Metabolites detected in negative ion mode on facial skin of decomposing mouse carcasses

Mice died either from hemorrhagic shock or from organophosphate poisoning. Their facial skin was swabbed at the bloating, active decay and advanced decay stages, 2, 8 and 16 days after death. Organophosphates inhibit acetylcholinesterase. This list gives the compounds identified across all of these swabs together, without amounts.

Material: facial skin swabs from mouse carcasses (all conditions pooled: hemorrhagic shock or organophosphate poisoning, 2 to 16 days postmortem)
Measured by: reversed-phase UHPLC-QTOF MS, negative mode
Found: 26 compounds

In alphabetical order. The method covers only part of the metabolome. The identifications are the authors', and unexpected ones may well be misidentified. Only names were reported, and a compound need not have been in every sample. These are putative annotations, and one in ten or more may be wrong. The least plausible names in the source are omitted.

13-HODE
4-Hydroxyphenyllactic acid
9-OxoODE
Alanine
Aspartic acid
Azelaic acid
Citrulline
gamma-Glu-Leu
Glutamine
Gly-Leu
Indolelactic acid
Leu-Leu
LPC 16:0
LPE 16:1
LPE 18:1
LPE 18:2
Malic acid
Pantothenic acid
Phenylalanine
Phenyllactic acid
Pyroglutamic acid
Taurine
Taurocholic acid
Tryptophan
Urocanic acid
Xanthine

The names include amino acids, dipeptides and several lysophospholipids. Also present are linoleic acid oxidation products, namely 13-HODE and 9-OxoODE, along with the bile acid conjugate taurocholic acid. Urocanic acid and pyroglutamic acid are typical of the skin surface, and the aromatic lactic acids can be produced by bacteria.